# PE O-18:2_18:1

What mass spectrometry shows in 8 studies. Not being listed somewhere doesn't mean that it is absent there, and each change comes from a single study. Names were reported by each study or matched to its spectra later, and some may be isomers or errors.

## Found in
corpus callosum (Homo sapiens); 1 study
SW1990 cells (Homo sapiens); 1 study
cancer-associated adipocytes (Mus musculus); 1 study
medial prefrontal cortex (Mus musculus); 1 study
heart (Mus musculus); 1 study
brain (Mus musculus); 1 study
testis (Mus musculus); 1 study
alveolar macrophages (Mus musculus); 1 study

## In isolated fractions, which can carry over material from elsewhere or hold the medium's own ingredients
brain, synaptic junctions (Mus musculus); 1 study